# Pyrrole-2-carboxylic acid

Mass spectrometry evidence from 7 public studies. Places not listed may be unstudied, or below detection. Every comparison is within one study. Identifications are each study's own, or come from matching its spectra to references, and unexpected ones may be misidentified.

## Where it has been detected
  feces (Gallus gallus); 1 study
  blood serum (Homo sapiens); 1 study
  feces (Mus musculus); 1 study
  placenta (Mus musculus); 1 study
  brain (Mus musculus); 1 study
  urine (Rattus norvegicus); 1 study
  grain flour (Triticum aestivum); 1 study
  grassland soil (microbial community); 1 study

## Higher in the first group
  grown at Gatersleben vs grown at Hohenheim (same 40 varieties), in flour milled from grain of 40 old and modern Triticum aestivum winter wheat varieties: 2.1-fold (n=40)

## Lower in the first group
  embryonic day 19.5 vs 15.5, in placenta of mouse embryos in late gestation: 3.3-fold (n=6)